Phenylacetic acid

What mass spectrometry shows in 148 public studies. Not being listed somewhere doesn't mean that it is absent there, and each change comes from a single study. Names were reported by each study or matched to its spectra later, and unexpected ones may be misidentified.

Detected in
- feces (Homo sapiens); 17 studies
- blood plasma (Homo sapiens); 17 studies
- feces (Mus musculus); 16 studies
- blood serum (Homo sapiens); 12 studies
- blood serum (Mus musculus); 11 studies
- colon contents (Mus musculus); 4 studies
- liver (Mus musculus); 4 studies
- cecal contents (Mus musculus); 4 studies
- cecal contents (Gallus gallus); 3 studies
- blood serum (Gallus gallus); 2 studies
- blood plasma (Mus musculus); 2 studies
- cecal contents (Rattus norvegicus); 2 studies
- blood plasma (Rattus norvegicus); 2 studies
- cultured cells (Bacteria); 1 study
- midgut (Bombyx mori); 1 study
- jejunum (Bos grunniens); 1 study
- jejunum (Bos grunniens with Escherichia coli); 1 study
- jejunum (Bos grunniens with Escherichia coli with Pediococcus pentosaceus); 1 study
- leaf (Bromus erectus); 1 study
- fine root (Bromus erectus); 1 study
- rumen fluid (Capra hircus); 1 study
- pistil (Clematis); 1 study
- hypocotyl (Cucurbita moschata); 1 study
- cultured cells (Escherichia coli); 1 study
- feces (Felis catus); 1 study
- feces (Gallus gallus); 1 study
- leaf (Ginkgo biloba); 1 study
- saliva (Homo sapiens); 1 study
- nasal lavage fluid (Homo sapiens); 1 study
- vagina (Homo sapiens); 1 study
- colostrum (Homo sapiens); 1 study
- urine (Homo sapiens); 1 study
- left atrial appendage (Homo sapiens); 1 study
- synovial fluid (Homo sapiens); 1 study
- sputum (Homo sapiens); 1 study
- cerebrospinal fluid (Homo sapiens); 1 study
- cerebrospinal fluid (Homo sapiens with Trypanosoma brucei); 1 study
- fine root (Knautia arvensis); 1 study
- cultured cells (Komagataella phaffii); 1 study
- leaf (Lathyrus pratensis); 1 study
- feces (Manis javanica with Manis pentadactyla); 1 study
- feces (Mus musculus with Chlamydia muridarum); 1 study
- feces (Mus musculus with Rhizopus microsporus); 1 study
- feces (Mus musculus with Limosilactobacillus fermentum); 1 study
- colonic contents (Mus musculus); 1 study
- fetal serum (Mus musculus); 1 study
- leaf (Nicotiana tabacum); 1 study
- root (Nicotiana tabacum); 1 study
- flower (Oldenlandia corymbosa); 1 study
- fruit (Oldenlandia corymbosa); 1 study
- leaf (Oldenlandia corymbosa); 1 study
- root (Oldenlandia corymbosa); 1 study
- stem (Oldenlandia corymbosa); 1 study
- flower (Oldenlandia diffusa); 1 study
- fruit (Oldenlandia diffusa); 1 study
- leaf (Oldenlandia diffusa); 1 study
- root (Oldenlandia diffusa); 1 study
- stem (Oldenlandia diffusa); 1 study
- grain (Oryza sativa); 1 study
- blood plasma (Ovis aries); 1 study
- colonic contents (Ovis aries); 1 study
- rumen contents (Ovis aries); 1 study
- crown root peel (Piper methysticum); 1 study
- crown root without peel (Piper methysticum); 1 study
- crown root (Piper methysticum); 1 study
- lateral root (Piper methysticum); 1 study
- stem peel (Piper methysticum); 1 study
- stem without peel (Piper methysticum); 1 study
- stem (Piper methysticum); 1 study
- leaf (Piper sarmentosum); 1 study
- stem (Piper sarmentosum); 1 study
- leaf (Plantago lanceolata); 1 study
- leaf (Plantago media); 1 study
- fine root (Plantago media); 1 study
- cultured cells (Pseudomonas aeruginosa); 1 study
- leaf (Ranunculus acris); 1 study
- fine root (Ranunculus acris); 1 study
- blood serum (Rattus norvegicus); 1 study
- intestinal contents (Rattus norvegicus); 1 study
- feces (Rattus norvegicus); 1 study
- feces (Rhinolophus ferrumequinum); 1 study
- intestine (Seriola dumerili); 1 study
- shoot (Solanum tuberosum); 1 study
- cultured cells (Staphylococcus aureus); 1 study
- cultured cells (Streptomyces virginiae); 1 study
- blood serum (Sus scrofa); 1 study
- colon contents (Sus scrofa); 1 study
- leaf (Taraxacum officinale); 1 study
- cane (Vitis vinifera); 1 study
- forest soil (microbial community); 1 study
- rhizosphere soil (microbial community with Solanum lycopersicum); 1 study
- rhizosphere soil (microbial community with Solanum lycopersicum with Ralstonia solanacearum); 1 study
- stinky tofu brine (microbial community with Glycine max); 1 study
- cecal microbiota culture (microbial community with Mus musculus); 1 study

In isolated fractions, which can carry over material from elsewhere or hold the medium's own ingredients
- root, root exudate (Gardenia jasminoides); 1 study
- root exudate (Haloxylon ammodendron); 1 study
- urine, extracellular vesicles (Homo sapiens); 1 study
- cultured cells, culture medium (Lacticaseibacillus rhamnosus); 1 study
- cultured cells, culture medium (Limosilactobacillus fermentum); 1 study
- cultured cells, culture medium (Morganella morganii); 1 study
- root, root exudates (Musa acuminata); 1 study
- cultured cells, culture medium (Providencia stuartii); 1 study
- cultured cells, culture medium (Streptomyces sp. HU2014); 1 study

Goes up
- adenine-induced chronic kidney disease (0.2% adenine diet, 6 weeks) vs normal diet, in blood plasma of adult female C57BL/6 mice: 2.5-fold (n=6)
- critical vs asymptomatic COVID-19, in serum of adult COVID-19 patients without major comorbidities: 1.7-fold (n=5)
- Charles River (hyperparasitemia-susceptible) vs Jackson (resistant) vendor mice, in cecal content of 7-week-old female C57BL/6 mice: 2-fold (n=6)
- Envigo (hyperparasitemia-susceptible) vs Jackson (resistant) vendor mice, in cecal content of 7-week-old female C57BL/6 mice: 2.7-fold (n=6)
- Sphingomonas paucimobilis-conditioned vs uninoculated LB medium, in LB broth culture supernatant for Sphingomonas paucimobilis: 1.7-fold (n=3)
- 12 months vs 6 months, vaginally delivered non-allergic infants, in feces of human infants at risk of allergy: 2.1-fold (n=39)
- sodium butyrate vs saline for 2 weeks, both after hypoxic-ischemic brain damage, in colonic and rectal feces of neonatal Wistar rats: 1.5-fold (n=6)
- 15 days vs 0 days of fermentation, in Changsha stinky tofu fermentation brine: 5.8-fold (n=6)
- 30 days vs 0 days of fermentation, in Changsha stinky tofu fermentation brine: 8.4-fold (n=6)
- 45 days vs 0 days of fermentation, in Changsha stinky tofu fermentation brine: 7.1-fold (n=6)
- 60 days vs 0 days of fermentation, in Changsha stinky tofu fermentation brine: 5.1-fold (n=6)

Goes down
- control purified diet vs chow, at baseline (0 h), in blood serum of mice: 16-fold (n=5)
- ketogenic diet vs chow, at baseline (0 h), in blood serum of mice: 11-fold (n=5)
- high-fat diet vs standard diet, NQO1 transgenic, in blood serum of adult male C57BL/6J mice: 1.9-fold (n=5)
- pooled human serum vs RPMI medium (2 h), in cells of the clinical Escherichia coli isolate B36: 4.2-fold (n=6)
- pooled human serum vs RPMI medium (2 h), in cells of the clinical Escherichia coli isolate MS14386: 4.2-fold (n=6)
- pooled human serum vs RPMI medium (2 h), in cells of the clinical Escherichia coli isolate MS14387: 2.8-fold (n=5)
- hypoxic-ischemic brain damage vs sham surgery, both given saline, in colonic and rectal feces of neonatal Wistar rats: 3.8-fold (n=6)
- infants vs their mothers, in human feces: 2.9-fold (n=65)
- antibiotic treatment vs untreated, in feces of female C57BL/6J mice: quantified only in control (n=8)

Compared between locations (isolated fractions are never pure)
- flower vs leaf, in Oldenlandia corymbosa: 2-fold lower (n=6)
- fruit vs flower, in Oldenlandia corymbosa: 1.6-fold higher (n=6)
- leaf vs root, in Oldenlandia corymbosa: 2.5-fold lower (n=6)
- leaf vs fine root, in Lathyrus pratensis: 8.3-fold higher (n=27)
- leaf vs fine root, in Taraxacum officinale: 4.4-fold higher (n=25)
- stem vs root, in Oldenlandia corymbosa: 2-fold lower (n=6)